**Liver metabolites of juvenile fourfinger threadfin (Eleutheronema tetradactylum) at 28 °C, HILIC negative-ion mode**

Juvenile fourfinger threadfin, a warm-water marine fish farmed in southern China, were acclimated in the laboratory at 28 °C. Liver was taken from control fish at 28 °C before any cooling, snap-frozen, and extracted with methanol/acetonitrile. The extracts were profiled by untargeted hydrophilic-interaction LC-MS in negative-ion mode, with compounds annotated by accurate mass and MS/MS spectra.

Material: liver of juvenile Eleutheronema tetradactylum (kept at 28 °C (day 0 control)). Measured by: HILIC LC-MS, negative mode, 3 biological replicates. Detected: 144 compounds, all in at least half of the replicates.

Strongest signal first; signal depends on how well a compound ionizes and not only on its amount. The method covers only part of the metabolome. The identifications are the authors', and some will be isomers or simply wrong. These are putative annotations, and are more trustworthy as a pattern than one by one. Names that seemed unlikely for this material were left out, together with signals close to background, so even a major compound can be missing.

- Oleic acid
- Palmitic acid
- Docosahexaenoic acid
- Taurocholic acid
- Leucine
- LPC 22:6
- Palmitoleic acid
- Stearic acid
- Uridine
- Taurine
- FA 20:1
- Phenylalanine
- LPC 20:5
- LPE 16:0
- Gluconic acid
- Malic acid
- Pantothenic acid
- PC 38:6
- PI 38:6
- Glutamic acid
- Tyrosine
- Xanthine
- Val-Ile
- Gly-Leu
- LPE 18:1
- Valine
- Carnosine
- Uracil
- Ala-Leu
- Val-Gln
- PC 36:5
- Lys-Ile
- Aspartic acid
- PE P-16:0/22:6
- Glutamine
- Ala-Ala
- LPI 20:4
- Pentadecanoic acid
- Thr-Ala
- Leu-Glu
- N-Acetylaspartic acid
- Inosine
- Val-His
- Heptadecanoic acid
- Tyr-Leu
- PC 40:7
- LPC 18:2
- Glycerophosphoethanolamine
- FA 20:3
- Maltose
- Thymine
- Glu-Ala
- 2-Hydroxyglutaric acid
- Gly-Gly
- Threonine
- LPI 18:1
- Glycerol 3-phosphate
- 3-Hydroxy-3-methylglutaric acid
- UDP-N-acetylglucosamine
- FA 24:1
- Galactose 1-phosphate
- Val-Asn
- myo-Inositol
- Lys-Met
- Citric acid
- Pro-Ala
- N-Acetylneuraminic acid
- PC 36:6
- Xanthosine
- Lactic acid
- Alanine
- LPC 16:0
- Cer 18:1;O2/16:0
- Val-Met
- Succinic acid
- Tyr-Glu
- LPE 18:2
- PC 38:7
- PC P-16:0_22:6
- Lys-Glu
- UDP-galactose
- PS 38:6
- Pseudouridine
- Pyridoxal
- Serine
- PC 44:12
- LPS 18:0
- Phe-Phe
- Val-Arg
- LPC 20:1
- LPA 18:0
- Thr-Lys
- Tyr-His
- 6-Phosphogluconic acid
- Glucose 1-phosphate
- UMP
- GMP
- Guanine
- Thr-Tyr
- Lys-Tyr
- gamma-Glu-Met
- Tyr-Asp
- Tyr-Gln
- PC 16:0_16:0
- SM 34:1;O2
- IMP
- Cer 18:1;O2/24:1
- Glutathione disulfide
- Lys-His
- Glutathione
- ADP
- Thr-Arg
- PE 36:1
- Phe-Asp
- PI 36:2
- Met-Asn
- PS 40:7
- PC 40:8
- Met-Asp
- Trp-Gly
- NAD+
- 3-Hydroxybutyric acid
- Capric acid
- LPS 18:1
- Met-Met
- 2-Phosphoglyceric acid
- Trp-Glu
- Adenylosuccinic acid
- Gly-Pro
- cis-Aconitic acid
- Ribose 5-phosphate
- Met-Trp
- Tyr-Trp
- ADP-ribose
- CDP-ethanolamine
- Thr-Pro
- 5-Methyltetrahydrofolic acid
- 2-Oxoglutaric acid
- CDP-choline
- FMN
- Sedoheptulose 7-phosphate
- UDP-glucuronic acid
- NADH
- GDP-mannose

Free fatty acids lead the list, headed by oleic, palmitic and docosahexaenoic acids, and docosahexaenoyl chains also turn up in lysophosphatidylcholine and plasmalogen phosphatidylethanolamine species. Taurocholic acid, a taurine-conjugated bile salt made by the liver, ranks high alongside free taurine. Negative-mode signal depends strongly on how readily each compound ionizes, so ranks across chemical classes are only a rough guide to amount.